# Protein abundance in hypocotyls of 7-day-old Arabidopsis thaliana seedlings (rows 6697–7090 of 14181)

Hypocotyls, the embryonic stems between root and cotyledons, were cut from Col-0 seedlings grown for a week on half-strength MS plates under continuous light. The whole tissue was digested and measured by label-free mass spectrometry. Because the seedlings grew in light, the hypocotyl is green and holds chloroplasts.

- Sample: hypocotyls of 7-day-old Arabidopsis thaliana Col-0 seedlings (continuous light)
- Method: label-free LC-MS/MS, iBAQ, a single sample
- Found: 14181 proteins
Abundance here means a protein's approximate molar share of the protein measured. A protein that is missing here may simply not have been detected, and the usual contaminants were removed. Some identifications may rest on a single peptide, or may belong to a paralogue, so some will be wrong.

| gene name | protein name | abundance (ppm) |
| --- | --- | --- |
| At2g36480 | Uncharacterized protein At2g36480 | 7.1 |
| At3g03940 | Putative casein kinase | 7.1 |
| At3g47630 | Phosphatidate cytidylyltransferase, mitochondrial | 7.1 |
| At1g80170 | Probable polygalacturonase At1g80170 | 7.1 |
| At4g31860 | Probable protein phosphatase 2C 60 | 7.1 |
| BGAL15 | Beta-galactosidase 15 | 7.1 |
| ACS10 | Probable aminotransferase ACS10 | 7.1 |
| TBL39 | Protein trichome birefringence-like 39 | 7.1 |
| MEB2 | Membrane protein of ER body 2 | 7.1 |
| JOX2 | Jasmonate-induced oxygenase 2 | 7.1 |
| PER55 | Peroxidase 55 | 7.1 |
| At1g51540 | At1g51540 | 7.1 |
| At1g08040 | Trimethylguanosine synthase (DUF707) | 7.1 |
| ATC401 | Pentatricopeptide repeat-containing protein At5g21222 | 7.1 |
| ARID1 | AT-rich interactive domain-containing protein 1 | 7.1 |
| RH28 | DEAD-box ATP-dependent RNA helicase 28 | 7.1 |
| AT5G09840 |  | 7.1 |
| CBSDUF6 | DUF21 domain-containing protein At4g33700 | 7.1 |
| At1g49730 | Probable receptor-like protein kinase At1g49730 | 7.1 |
| GPL1 | GLABROUS1 enhancer-binding protein-like 1 | 7.1 |
| At3g11620 | Alpha/beta-Hydrolases superfamily protein | 7.1 |
| ASN1 | Asparagine synthetase [glutamine-hydrolyzing] 1 | 7.1 |
| At3g16220 | Uncharacterized protein At3g16220 | 7 |
| GLP9 | Germin-like protein subfamily 1 member 8 | 7 |
| AT5G17910 |  | 7 |
| At2g43235 | Phosphoribosylformylglycinamidine synthase | 7 |
| SCPL46 | Serine carboxypeptidase-like 46 | 7 |
| At2g39270 | Probable adenylate kinase 6, chloroplastic | 7 |
| CAMTA6 | Calmodulin-binding transcription activator 6 | 7 |
| At3g03560 | Uncharacterized protein | 7 |
| NCER1 | Neutral ceramidase 1 | 7 |
| At3g15800 | glucan endo-1,3-beta-D-glucosidase | 7 |
| BET12 | Bet1-like SNARE 1-2 | 7 |
| At2g19790 | AP-4 complex subunit sigma | 7 |
| STY13 | Serine/threonine-protein kinase STY13 | 7 |
| KCS2 | 3-ketoacyl-CoA synthase 2 | 7 |
| AT3G62200 |  | 7 |
| At4g08960 | Serine/threonine-protein phosphatase 2A activator | 7 |
| At3g60360 | Probable U3 small nucleolar RNA-associated protein 11 | 7 |
| PAO3 | Polyamine oxidase 3 | 7 |
| CAR11 | Protein C2-DOMAIN ABA-RELATED 11 | 7 |
| At4g22505 | Bifunctional inhibitor/lipid-transfer protein/seed storage 2S albumin superfamily protein | 7 |
| At1g71080 | (thale cress) hypothetical protein | 7 |
| MLO2 | MLO-like protein 2 | 7 |
| HVA22I | HVA22-like protein i | 7 |
| At4g16710 | (thale cress) hypothetical protein | 7 |
| At5g06440 | AT5G06440 protein | 6.9 |
| GHR1 | LRR receptor-like serine/threonine-protein kinase GHR1 | 6.9 |
| EDR2 | Protein ENHANCED DISEASE RESISTANCE 2 | 6.9 |
| OSCA1.8 | Hyperosmolality-gated Ca2+ permeable channel 1.8 | 6.9 |
| RNL | tRNA ligase 1 | 6.9 |
| At5g49950 | Alpha/beta-Hydrolases superfamily protein | 6.9 |
| PRT6 | E3 ubiquitin-protein ligase PRT6 | 6.9 |
| At2g18400 | Putative ribosomal protein L6 | 6.9 |
| FGT1 | Protein FORGETTER 1 | 6.9 |
| At5g16210 | AT5g16210/T21H19_130 | 6.9 |
| CYP89A2 | Cytochrome P450 89A2 | 6.9 |
| NUP50B | Nuclear pore complex protein NUP50B | 6.9 |
| At4g30490 | AFG1-like ATPase family protein | 6.9 |
| FPGS3 | Folylpolyglutamate synthase | 6.9 |
| ATG4B | Cysteine protease ATG4b | 6.9 |
| At3g61750 | Cytochrome b561 and DOMON domain-containing protein At3g61750 | 6.9 |
| ARP | DNA-(apurinic or apyrimidinic site) endonuclease, chloroplastic | 6.9 |
| CKB3 | Casein kinase II subunit beta-3 | 6.9 |
| ESK1 | Xylan O-acetyltransferase 1 | 6.9 |
| BSL3 | Serine/threonine-protein phosphatase BSL3 | 6.9 |
| SEC61G3 | Protein transport protein Sec61 subunit gamma-3 | 6.9 |
| IPI:B2 |  | 6.9 |
| UTR3 | UDP-galactose/UDP-glucose transporter 3 | 6.9 |
| IAN9 | Immune-associated nucleotide-binding protein 9 | 6.9 |
| AHL1 | AT-hook motif nuclear-localized protein 1 | 6.9 |
| CYP72A7 |  | 6.9 |
| GLY1 | Glycerol-3-phosphate dehydrogenase [NAD(+)] 2, chloroplastic | 6.9 |
| At1g52590 | DCC family protein At1g52590, chloroplastic | 6.9 |
| RPS16-2 | Small ribosomal subunit protein bS16m/bS16c | 6.8 |
| At5g10060 | Uncharacterized protein At5g10060 | 6.8 |
| FTA | Protein farnesyltransferase/geranylgeranyltransferase type-1 subunit alpha | 6.8 |
| ENODL18 | Early nodulin-like protein 18 | 6.8 |
| PCR2 | Protein PLANT CADMIUM RESISTANCE 2 | 6.8 |
| At1g04900 | Protein arginine methyltransferase NDUFAF7 | 6.8 |
| At5g64160 | (thale cress) hypothetical protein | 6.8 |
| LTP7 | Non-specific lipid-transfer protein 7 | 6.8 |
| RH13 | DEAD-box ATP-dependent RNA helicase 13 | 6.8 |
| CKA1 | Casein kinase II subunit alpha-1 | 6.8 |
| CYCT1-5 | Cyclin-T1-5 | 6.8 |
| At3g23540 | Serine aminopeptidase S33 domain-containing protein | 6.8 |
| At3g09470 | UNC93-like protein 3 | 6.8 |
| MED20A | Mediator of RNA polymerase II transcription subunit 20a | 6.8 |
| At2g24395 | Uncharacterized protein | 6.8 |
| At2g40815 | Calcium-dependent lipid-binding (CaLB domain) family protein | 6.8 |
| At3g42950 | Polygalacturonase | 6.8 |
| PEX19-1 | Peroxisome biogenesis protein 19-1 | 6.8 |
| CIPK3 | CBL-interacting serine/threonine-protein kinase 3 | 6.8 |
| At4g01650 | Polyketide cyclase / dehydrase and lipid transport protein | 6.8 |
| AT3G13670 |  | 6.8 |
| MDC12.19 | Protein GET4 | 6.8 |
| At4g17280 | Cytochrome b561 and DOMON domain-containing protein At4g17280 | 6.8 |
| At3g23310 | non-specific serine/threonine protein kinase | 6.8 |
| At2g15240 | At2g15240/F15A23.2 | 6.8 |
| At5g49530 | SIN-like family protein | 6.8 |
| LARP1B | La-related protein 1B | 6.8 |
| At1g70280 | NHL domain-containing protein | 6.8 |
| SAC1 | Phosphatidylinositol-3-phosphatase SAC1 | 6.8 |
| At4g25180 | At4g25180 | 6.8 |
| CCC1 | Cation-chloride cotransporter 1 | 6.8 |
| VIL1 | VIN3-like protein 1 | 6.8 |
| At3g55605 | At3g55605 | 6.8 |
| CPL1 | RNA polymerase II C-terminal domain phosphatase-like 1 | 6.8 |
| UBC20 | Ubiquitin-conjugating enzyme E2 20 | 6.8 |
| HRD1B | ERAD-associated E3 ubiquitin-protein ligase HRD1B | 6.8 |
| ASHR2 | Histone-lysine N-methyltransferase ASHR2 | 6.8 |
| At3g18390 | EMB1865 | 6.8 |
| AGT3 | Alanine--glyoxylate aminotransferase 2 homolog 2, mitochondrial | 6.7 |
| PAP5 | Probable plastid-lipid-associated protein 5, chloroplastic | 6.7 |
| At1g33270 | Patatin | 6.7 |
| PAT08 | Protein S-acyltransferase 8 | 6.7 |
| At3g17380 | TRAF-like family protein | 6.7 |
| At2g30710 | Expressed protein | 6.7 |
| At5g64790 | glucan endo-1,3-beta-D-glucosidase | 6.7 |
| At1g14300 | Protein HGH1 homolog | 6.7 |
| At3g17300 | (thale cress) hypothetical protein | 6.7 |
| NPC1 | Non-specific phospholipase C1 | 6.7 |
| At1g09910 | rhamnogalacturonan endolyase | 6.7 |
| RH9 | DEAD-box ATP-dependent RNA helicase 9, mitochondrial | 6.7 |
| EREL1 | PX domain-containing protein EREL1 | 6.7 |
| At3g03010 | peptidyl-tRNA hydrolase | 6.7 |
| ARS1 | Protein ABA AND ROS SENSITIVE 1 | 6.7 |
| At1g48930 | Endoglucanase 5 | 6.7 |
| CYCH1-1 | Cyclin-H1-1 | 6.7 |
| AT1G70480 |  | 6.7 |
| At5g61530 | Uncharacterized Rho GTPase-activating protein At5g61530 | 6.7 |
| At1g02370 | Pentatricopeptide repeat-containing protein At1g02370, mitochondrial | 6.7 |
| AT3G62860 |  | 6.7 |
| At2g44710 | RNA-binding (RRM/RBD/RNP motifs) family protein | 6.7 |
| At3g12640 | RNA binding (RRM/RBD/RNP motifs) family protein | 6.7 |
| At1g21370 | (thale cress) hypothetical protein | 6.7 |
| At3g53650 | Histone H2B.8 | 6.7 |
| RP2 | Pyruvate, phosphate dikinase regulatory protein 2 | 6.7 |
| At1g07650 | Probable LRR receptor-like serine/threonine-protein kinase At1g07650 | 6.7 |
| HPAT3 | Hydroxyproline O-arabinosyltransferase 3 | 6.7 |
| UGT76B1 | UDP-glycosyltransferase 76B1 | 6.7 |
| GET1 | Protein GET1 | 6.7 |
| At3g58470 | Protein-lysine N-methyltransferase At3g58470 | 6.7 |
| JMJ21 | Lysine-specific demethylase JMJ21 | 6.7 |
| MBD1 | Methyl-CpG-binding domain-containing protein 1 | 6.7 |
| At1g67410 | Exostosin family protein | 6.7 |
| ASK9 | Shaggy-related protein kinase iota | 6.7 |
| ATG8F | Autophagy-related protein 8f | 6.7 |
| IQD5 | Protein IQ-DOMAIN 5 | 6.7 |
| RPS25D | Small ribosomal subunit protein eS25x | 6.7 |
| At5g22040 | At5g22040 | 6.7 |
| AT5G38720 |  | 6.7 |
| At4g16765 | 2-oxoglutarate (2OG) and Fe(II)-dependent oxygenase superfamily protein | 6.7 |
| MKK4 | Mitogen-activated protein kinase kinase 4 | 6.7 |
| ESP4 |  | 6.7 |
| ROPGAP7 | Rho GTPase-activating protein 7 | 6.7 |
| At4g27595 | WEB family protein At4g27595, chloroplastic | 6.7 |
| At1g57790 | F-box/kelch-repeat protein At1g57790 | 6.7 |
| At2g24310 | TPRXL | 6.6 |
| MRF2 | MA3 DOMAIN-CONTAINING TRANSLATION REGULATORY FACTOR 2 | 6.6 |
| UNE12 | Transcription factor UNE12 | 6.6 |
| MED26C | Probable mediator of RNA polymerase II transcription subunit 26c | 6.6 |
| CML12 | Calmodulin-like protein 12 | 6.6 |
| BGLU10 | Beta-glucosidase 10 | 6.6 |
| At1g11200 | Organic solute transporter ostalpha protein (DUF300) | 6.6 |
| CPSF30 | 30-kDa cleavage and polyadenylation specificity factor 30 | 6.6 |
| ABCG34 | ABC transporter G family member 34 | 6.6 |
| At3g58030 | E3 ubiquitin-protein ligase RMA | 6.6 |
| CHR12 | Probable ATP-dependent DNA helicase CHR12 | 6.6 |
| At3g57940 | RNA cytidine acetyltransferase 2 | 6.6 |
| MPK13 | Mitogen-activated protein kinase 13 | 6.6 |
| UBP5 | Ubiquitin carboxyl-terminal hydrolase 5 | 6.6 |
| SQE3 | Squalene epoxidase 3 | 6.6 |
| At3g52050 | Uncharacterized protein At3g52050 | 6.6 |
| MAD1 | Mitotic spindle checkpoint protein MAD1 | 6.6 |
| MED8 | Mediator of RNA polymerase II transcription subunit 8 | 6.6 |
| At1g09794 | Cx9C motif-containing protein 4 | 6.6 |
| At1g09480 | NAD(P)-binding Rossmann-fold superfamily protein | 6.6 |
| At1g80890 | (thale cress) hypothetical protein | 6.6 |
| HHP4 | Heptahelical transmembrane protein 4 | 6.6 |
| AT5G41020 |  | 6.6 |
| At1g71780 | WD repeat protein | 6.6 |
| AT5G44000 | GST C-terminal domain-containing protein | 6.6 |
| At4g24880 | Snurportin-1 | 6.6 |
| At1g73200 | SMP-LTD domain-containing protein | 6.6 |
| At2g46560 | Uncharacterized protein At2g46560 | 6.6 |
| At3g55290 | (thale cress) hypothetical protein | 6.6 |
| At4g28550 | Ypt/Rab-GAP domain of gyp1p superfamily protein | 6.6 |
| GK3 | Guanylate kinase 3, chloroplastic | 6.6 |
| At3g07030 | Alba DNA/RNA-binding protein | 6.6 |
| At4g24270 | RRM domain-containing protein | 6.6 |
| At3g51470 | Probable protein phosphatase 2C 47 | 6.5 |
| SKIP22 | F-box protein SKIP22 | 6.5 |
| At3g19900 | AT3G19900 protein | 6.5 |
| SWI3A | SWI/SNF complex subunit SWI3A | 6.5 |
| THE1 | Receptor-like protein kinase THESEUS 1 | 6.5 |
| CYP81F1 | Cytochrome P450 81F1 | 6.5 |
| At2g36930 | Expressed protein | 6.5 |
| At2g01755 | DUF7734 domain-containing protein | 6.5 |
| HIPP05 | Heavy metal-associated isoprenylated plant protein 5 | 6.5 |
| DER2.2 | Derlin-2.2 | 6.5 |
| OFUT30 | O-fucosyltransferase 30 | 6.5 |
| 3BETAHSD/D1 | 3beta-hydroxysteroid-dehydrogenase/decarboxylase isoform 1 | 6.5 |
| SAC4 | Phosphoinositide phosphatase SAC4 | 6.5 |
| AIP1-1 | Actin-interacting protein 1-1 | 6.5 |
| MORF6 | Multiple organellar RNA editing factor 6, mitochondrial | 6.5 |
| MCU2 | Calcium uniporter protein 2, mitochondrial | 6.5 |
| At3g25400 | dCTP pyrophosphatase 1 | 6.5 |
| At4g15390 | HSR201 like protein | 6.5 |
| MAN6 | Mannan endo-1,4-beta-mannosidase 6 | 6.5 |
| UBA2B | UBP1-associated protein 2B | 6.5 |
| OFUT31 | O-fucosyltransferase 31 | 6.5 |
| At3g49330 | Pectinesterase inhibitor domain-containing protein | 6.5 |
| B'BETA | Serine/threonine protein phosphatase 2A 57 kDa regulatory subunit B' beta isoform | 6.5 |
| At4g37330 | Cytochrome P450 like protein | 6.5 |
| At4g17650 | (thale cress) hypothetical protein | 6.5 |
| At1g53120 | RNA-binding S4 domain-containing protein | 6.5 |
| BGAL7 | Beta-galactosidase 7 | 6.5 |
| PPR4 | Pentatricopeptide repeat-containing protein At5g04810, chloroplastic | 6.5 |
| S40-7 | Protein S40-7 | 6.5 |
| EMB2001 | GTP-binding protein At2g22870 | 6.5 |
| CYP72A15 | Cytochrome P450 72A15 | 6.5 |
| At4g30900 | Endonuclease/exonuclease/phosphatase domain-containing protein | 6.5 |
| OXA1 | Mitochondrial inner membrane protein OXA1 | 6.5 |
| At1g64385 | At1g64385 | 6.5 |
| At3g62140 | FAM192A/Fyv6 N-terminal domain-containing protein | 6.5 |
| SBT4.11 | Subtilisin-like protease SBT4.11 | 6.5 |
| SCC3 | Sister-chromatid cohesion protein 3 | 6.5 |
| At3g17365 | S-adenosyl-L-methionine-dependent methyltransferases superfamily protein | 6.5 |
| At1g76460 | AT1G76460 protein | 6.5 |
| At5g14050 | U3 small nucleolar RNA-associated protein 18 homolog | 6.5 |
| At1g30730 | Berberine bridge enzyme-like 11 | 6.4 |
| At4g22290 | (thale cress) hypothetical protein | 6.4 |
| At1g61690 | At1g61690 | 6.4 |
| ABCB29 | ABC transporter B family member 29, chloroplastic | 6.4 |
| At5g04910 | DNA repair REX1-B protein | 6.4 |
| At3g28460 | Methyltransferase | 6.4 |
| At1g19960 | T20H2.25 protein | 6.4 |
| At5g12120 | (thale cress) hypothetical protein | 6.4 |
| At5g64680 | Mediator-associated protein 2 | 6.4 |
| At5g17165 | Late embryogenesis abundant protein At5g17165 | 6.4 |
| At3g13224 | Uncharacterized protein At3g13224 | 6.4 |
| At2g40430 | Ribosome biogenesis protein NOP53 | 6.4 |
| CRK5 | CDPK-related kinase 5 | 6.4 |
| XTH12 | Probable xyloglucan endotransglucosylase/hydrolase protein 12 | 6.4 |
| At4g10970 | Ribosome maturation factor | 6.4 |
| KNAT4 | Homeobox protein knotted-1-like 4 | 6.4 |
| B3GALT4 | Probable beta-1,3-galactosyltransferase 4 | 6.4 |
| At2g44260 | DUF946 family protein (DUF946) | 6.4 |
| PIS1 | CDP-diacylglycerol--inositol 3-phosphatidyltransferase 1 | 6.4 |
| POT4 | Potassium transporter 4 | 6.4 |
| BAM9 | Inactive beta-amylase 9 | 6.4 |
| RTM1 | Protein RESTRICTED TEV MOVEMENT 1 | 6.4 |
| At4g04750 | Sugar transporter ERD6-like 14 | 6.4 |
| PHT4;4 | Ascorbate transporter, chloroplastic | 6.4 |
| At5g57100 | Nucleotide-sugar uncharacterized transporter 1 | 6.4 |
| HSFA1B | Heat stress transcription factor A-1b | 6.4 |
| PCO5 | Plant cysteine oxidase 5 | 6.4 |
| At1g75420 | UDP-Glycosyltransferase superfamily protein | 6.4 |
| COIL | Coilin | 6.4 |
| SHM7 | Serine hydroxymethyltransferase 7 | 6.4 |
| At4g01210 | Uncharacterized protein AT4g01210 | 6.4 |
| CPK28 | Calcium-dependent protein kinase 28 | 6.4 |
| At5g10900 | Serine/threonine-protein phosphatase 7 inactive homolog | 6.4 |
| At3g45620 | Transducin/WD40 repeat-like superfamily protein | 6.4 |
| SMC4 | Structural maintenance of chromosomes protein 4 | 6.4 |
| AT3G13180 |  | 6.4 |
| FPA | Flowering time control protein FPA | 6.3 |
| EML1 | Protein EMSY-LIKE 1 | 6.3 |
| At2g25270 | Uncharacterized protein At2g25270 | 6.3 |
| PTI13 | PTI1-like tyrosine-protein kinase 3 | 6.3 |
| At5g61910 | DCD (Development and Cell Death) domain protein | 6.3 |
| At1g07970 | Cytochrome B561, amino-terminal protein | 6.3 |
| At3g51330 | Eukaryotic aspartyl protease family protein | 6.3 |
| FAO4A | Long-chain-alcohol oxidase FAO4A | 6.3 |
| At4g00670 | At4g00670 | 6.3 |
| FOLB3 | Probable dihydroneopterin aldolase 3 | 6.3 |
| PLMT | Phosphatidyl-N-methylethanolamine N-methyltransferase | 6.3 |
| At1g11450 | WAT1-related protein At1g11450 | 6.3 |
| FBP1 | Folate-binding protein 1 | 6.3 |
| BRIZ2 | BRAP2 RING ZnF UBP domain-containing protein 2 | 6.3 |
| At5g60680 | Senescence regulator | 6.3 |
| RPSaB | Small ribosomal subunit protein uS2y | 6.3 |
| At5g55140 | Large ribosomal subunit protein uL30m | 6.3 |
| At5g61290 | Flavin-containing monooxygenase FMO GS-OX-like 8 | 6.3 |
| At1g06620 | 1-aminocyclopropane-1-carboxylate oxidase homolog 1 | 6.3 |
| UGT75C1 | UDP-glycosyltransferase 75C1 | 6.3 |
| PRMT6 | Probable protein arginine N-methyltransferase 6 | 6.3 |
| ABC1K7 | Protein ACTIVITY OF BC1 COMPLEX KINASE 7, chloroplastic | 6.3 |
| SQE6 | Squalene epoxidase 6 | 6.3 |
| At1g17130 | Splicing factor YJU2 | 6.3 |
| SKIP1 | F-box protein SKIP1 | 6.3 |
| LAF3 | Protein LONG AFTER FAR-RED 3 | 6.3 |
| At1g63830 | PLAC8 family protein | 6.3 |
| At5g16950 | Uncharacterized protein | 6.3 |
| At1g56420 | (thale cress) hypothetical protein | 6.3 |
| XI-H | Myosin-14 | 6.3 |
| YAK1 | Dual specificity protein kinase YAK1 homolog | 6.3 |
| AL6 | PHD finger protein ALFIN-LIKE 6 | 6.3 |
| At2g15010 | Probable thionin-2.3 | 6.3 |
| RRP41 | Exosome complex component RRP41 homolog | 6.3 |
| At1g73460 | Uncharacterized protein At1g73460 | 6.3 |
| PARP1 | Poly [ADP-ribose] polymerase 1 | 6.3 |
| KIWI | RNA polymerase II transcriptional coactivator KIWI | 6.3 |
| CYP71B31 | Cytochrome P450 71B31 | 6.3 |
| LAC5 | Laccase-5 | 6.3 |
| At1g04200 | Dymeclin | 6.3 |
| AUG5 | AUGMIN subunit 5 | 6.2 |
| At5g52320 | CYP96A4 | 6.2 |
| At5g66950 | Uncharacterized protein At5g66950 | 6.2 |
| ASIL2 | Trihelix transcription factor ASIL2 | 6.2 |
| AT4G17010 |  | 6.2 |
| At4g38370 | Phosphoglycerate mutase family protein | 6.2 |
| BZIP16 | bZIP transcription factor 16 | 6.2 |
| At3g61490 | Pectin lyase-like superfamily protein | 6.2 |
| EDA7 |  | 6.2 |
| At2g46420 | At2g46420/F11C10.11 | 6.2 |
| GPC1 | Glycerophosphocholine acyltransferase 1 | 6.2 |
| At1g76050 | RNA pseudouridine synthase 2, chloroplastic | 6.2 |
| At5g25240 | Stress induced protein | 6.2 |
| At1g35340 | ATP-dependent protease La (LON) domain protein | 6.2 |
| PUP14 | Purine permease 14 | 6.2 |
| PLT5 | Polyol transporter 5 | 6.2 |
| At5g55180 | glucan endo-1,3-beta-D-glucosidase | 6.2 |
| GPT |  | 6.2 |
| VAR3 | Zinc finger protein VAR3, chloroplastic | 6.2 |
| At1g19240 | T29M8.11 | 6.2 |
| At3g62550 | Adenine nucleotide alpha hydrolases-like superfamily protein | 6.2 |
| CERK1 | Chitin elicitor receptor kinase 1 | 6.2 |
| LAMP1 | Probable glutamate carboxypeptidase LAMP1 | 6.2 |
| SP1L5 | Protein SPIRAL1-like 5 | 6.2 |
| RER1 | Protein RETICULATA-RELATED 1, chloroplastic | 6.2 |
| AT5G50340 |  | 6.2 |
| MED19A | Mediator of RNA polymerase II transcription subunit 19a | 6.2 |
| CCB2 | Protein COFACTOR ASSEMBLY OF COMPLEX C SUBUNIT B CCB2, chloroplastic | 6.2 |
| MIK2 | MDIS1-interacting receptor like kinase 2 | 6.2 |
| At5g43450 | 1-aminocyclopropane-1-carboxylate oxidase homolog 10 | 6.2 |
| MSRB6 | Peptide methionine sulfoxide reductase B6 | 6.2 |
| SPS4 | Sucrose-phosphate synthase 4 | 6.2 |
| PVA43 | Vesicle-associated protein 4-3 | 6.2 |
| At1g74300 | Alpha/beta-Hydrolases superfamily protein | 6.2 |
| At2g37160 | Uncharacterized protein At2g37160 | 6.1 |
| HST1 | Protein HASTY 1 | 6.1 |
| At5g42660 | TOD1/MUCI70 glycosyltransferase-like domain-containing protein | 6.1 |
| At5g66290 | BLOC-1-related complex subunit 5 | 6.1 |
| RZ1B | Glycine-rich RNA-binding protein RZ1B | 6.1 |
| At2g26110 | Uncharacterized protein At2g26110 | 6.1 |
| At1g09800 | tRNA pseudouridine synthase | 6.1 |
| CCZ1B | Vacuolar fusion protein CCZ1 homolog B | 6.1 |
| BRM | ATP-dependent helicase BRM | 6.1 |
| At3g19370 | (thale cress) hypothetical protein | 6.1 |
| PER19 | Peroxidase 19 | 6.1 |
| At5g58480 | Glucan endo-1,3-beta-glucosidase 9 | 6.1 |
| At4g26160 | Thioredoxin-like 2-1, chloroplastic | 6.1 |
| INH3 | Protein phosphatase 1 regulatory subunit INH3 | 6.1 |
| At4g01330 | non-specific serine/threonine protein kinase | 6.1 |
| At4g02630 | non-specific serine/threonine protein kinase | 6.1 |
| ELP5 | Elongator complex protein 5 | 6.1 |
| LPXC5 |  | 6.1 |
| VLN1 | Villin-1 | 6.1 |
| At3g01060 | Lysine-tRNA ligase | 6.1 |
| SLK2 | Probable transcriptional regulator SLK2 | 6.1 |
| UBQ8 | Polyubiquitin 8 | 6.1 |
| PUP7 | Probable purine permease 7 | 6.1 |
| SPH5 | S-protein homolog 5 | 6.1 |
| MBD4 | Methyl-CpG-binding domain-containing protein 4 | 6.1 |
| At5g64830 | Programmed cell death protein 2 C-terminal domain-containing protein | 6.1 |
| SUVH1 | Histone-lysine N-methyltransferase, H3 lysine-9 specific SUVH1 | 6.1 |
| At3g61520 | Pentatricopeptide repeat-containing protein At3g61520, mitochondrial | 6.1 |
| At4g27530 | (thale cress) hypothetical protein | 6.1 |
| At1g17030 | Uncharacterized protein At1g17030/F20D23_27 | 6.1 |
| At3g07565 | Myb-like domain-containing protein | 6 |
| At1g47970 | At1g47970 | 6 |
| NOP2C | rRNA (cytosine-C(5))-methyltransferase NOP2C | 6 |
| BHLH123 | Transcription factor bHLH123 | 6 |
| GRF11 | 14-3-3-like protein GF14 omicron | 6 |
| INVD | Probable alkaline/neutral invertase D | 6 |
| TPS11 | Probable alpha,alpha-trehalose-phosphate synthase [UDP-forming] 11 | 6 |
| RPI4 | Probable ribose-5-phosphate isomerase 4, chloroplastic | 6 |
| At5g26760 | Putative RNA polymerase II subunit B1 CTD phosphatase RPAP2 homolog | 6 |
| At1g16810 | (thale cress) hypothetical protein | 6 |
| TIM22-4 | Mitochondrial import inner membrane translocase subunit TIM22-4 | 6 |
| AT4G16100 |  | 6 |
| FC1 | Ferrochelatase-1, chloroplastic/mitochondrial | 6 |
| GFAT1 | Glutamine--fructose-6-phosphate aminotransferase [isomerizing] 1 | 6 |
| KIN7K | Kinesin-like protein KIN-7K, chloroplastic | 6 |
| At5g44710 | Small ribosomal subunit protein mS33 | 6 |
| AUG2 | AUGMIN subunit 2 | 6 |
| At4g25770 | (thale cress) hypothetical protein | 6 |
| SCYL2A | SCY1-like protein 2 A | 6 |
| EXL1 | Protein EXORDIUM-like 1 | 6 |
| MEE40 | Pentatricopeptide repeat-containing protein At3g53700, chloroplastic | 6 |
| At3g06330 | RING/U-box superfamily protein | 6 |
| At1g05960 | ARM repeat superfamily protein | 6 |